Title: Metabolites in human microsatellite-stable colorectal tumours (LC-MS, negative mode)

Surgically removed colorectal cancer tumours were frozen on dry ice, extracted with cold methanol–water and profiled by untargeted reverse-phase LC-MS in negative ion mode. All tumours were microsatellite stable, meaning DNA mismatch repair is intact; this is the most common form of colorectal cancer and usually responds poorly to immune checkpoint blockade. The survey was part of a study on how the fatty acid palmitate modifies the immune checkpoint protein B7H3 (CD276) in these tumours.

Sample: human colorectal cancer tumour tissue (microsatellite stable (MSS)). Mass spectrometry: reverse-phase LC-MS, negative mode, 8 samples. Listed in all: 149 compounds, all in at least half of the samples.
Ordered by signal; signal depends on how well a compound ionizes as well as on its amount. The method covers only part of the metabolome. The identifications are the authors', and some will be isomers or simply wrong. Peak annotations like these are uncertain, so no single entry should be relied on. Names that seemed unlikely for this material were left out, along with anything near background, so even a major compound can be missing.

metabolite,seen_in
LPC 16:0,8/8
LPE 18:0,8/8
LPC 18:0,8/8
LPE P-16:0,8/8
LPE 18:1,8/8
LPC 18:1,8/8
LPE O-18:1,8/8
myo-Inositol,8/8
Citric acid,8/8
Glutathione,8/8
LPC 18:2,8/8
LPE P-18:1,8/8
"Fructose 1,6-bisphosphate",8/8
FA 22:6,8/8
UDP-N-acetylglucosamine,8/8
Aspartic acid,8/8
Glutathione disulfide,8/8
LPE 18:2,8/8
LPE 20:4,8/8
LPI 18:2,8/8
PC 16:0_22:6,8/8
N-Acetylneuraminic acid,8/8
AMP,8/8
GMP,8/8
LPC O-16:0,8/8
FA 22:5,8/8
LPC 20:4,8/8
Glycerophosphoglycerol,8/8
FA 22:4,8/8
Phenol sulfate,8/8
Pyroglutamic acid,8/8
Glycerophosphoinositol,8/8
LPC O-16:1,8/8
Cysteine-glutathione disulfide,8/8
Pantothenic acid,8/8
PC O-16:0/20:4,8/8
LPC 16:1,8/8
LPE O-16:0,8/8
LPC 17:0,8/8
FA 20:1,8/8
Guanosine,8/8
Glycerophosphoric acid,8/8
Glycerophosphoethanolamine,8/8
PC P-16:0/18:2,8/8
LPC 20:1,8/8
N-Acetylglucosamine 6-phosphate,8/8
PE 16:0_18:1,8/8
Fumaric acid,8/8
Succinic acid,8/8
LPC 20:2,8/8
2-Hydroxy-3-methylbutyric acid,8/8
Uridine,8/8
3-Phosphoglyceric acid,8/8
LPC 14:0,8/8
LPC O-18:0,8/8
Phenylalanine,8/8
FA 20:3,8/8
Bilirubin,8/8
LPC 15:0,8/8
CAR 16:0,8/8
Phosphoethanolamine,8/8
LPE 22:6,8/8
Xanthosine,8/8
LPE 16:1,8/8
GDP-fucose,8/8
CAR 18:1,8/8
EPA,8/8
LPC O-18:1,8/8
Glycocholic acid,8/8
LPE 22:4,8/8
Pseudouridine,8/8
Histidine,8/8
LPE 20:3,8/8
Glyceric acid,8/8
2-Hydroxyglutaric acid,8/8
gamma-Glu-Leu,8/8
Hydroxyphenyllactic acid,8/8
CMP,8/8
N-Acetylalanine,8/8
Leu-Gly,8/8
Glutaric acid,8/8
LPC 22:4,8/8
CDP-ethanolamine,8/8
Palmitic acid,8/8
Leu-Pro,8/8
Arginine,8/8
"9,10-DiHOME",8/8
CAR 18:2,8/8
Deoxycytidine,8/8
LPC 18:3,8/8
Chenodeoxycholic acid,8/8
Glu-Gly,8/8
LPC 22:5,8/8
Kynurenine,8/8
Behenic acid,8/8
CAR 16:1,8/8
Glycochenodeoxycholic acid,8/8
Indolelactic acid,8/8
2-Oxoadipic acid,8/8
FMN,8/8
UDP,7/8
NADH,8/8
gamma-Glu-Val,8/8
N-Acetylglutamic acid,8/8
GlcCer,8/8
LPE 20:5,8/8
Sulfate,8/8
MG 18:1,8/8
GDP-mannose,6/8
Indoxyl sulfate,8/8
5-Hydroxytryptophan,8/8
Riboflavin,8/8
Leu-Phe,8/8
Gly-Pro,8/8
Tyrosine,8/8
Ile-Ala,8/8
Ser-Ile,8/8
LPC 20:5,8/8
4-Acetamidobutanoic acid,8/8
Ornithine,8/8
FA 16:1,8/8
Sedoheptulose,8/8
Pro-Tyr,8/8
Pro-Phe,8/8
Biliverdin,8/8
Ile-Leu,8/8
Hippuric acid,8/8
Stearoyl ethanolamide,8/8
Cys-Gly,6/8
Glu-Tyr,8/8
1-Methylguanosine,8/8
FA 20:2,8/8
5-Aminopentanoic acid,8/8
Heptadecanoic acid,8/8
Glu-Phe,8/8
5-Methylthioribose,8/8
Ile-Asp,8/8
Leu-Gln,6/8
"N2,N2-Dimethylguanosine",8/8
Palmitoylethanolamide,8/8
1-Methylxanthine,8/8
Orotic acid,8/8
Leu-Tyr,8/8
Thymidine,8/8
Kynurenic acid,8/8
Ile-Tyr,7/8
Leu-Ser,7/8
Leu-Ala,5/8
Myristic acid,8/8

Lysophosphatidylcholines and lysophosphatidylethanolamines, including plasmalogen and ether forms, lead the list, followed by myo-inositol, citrate and glutathione. Bile acids, bilirubin and microbial products such as phenol sulfate and indoxyl sulfate also appear, which can come from the gut lumen and from blood in the resected tissue.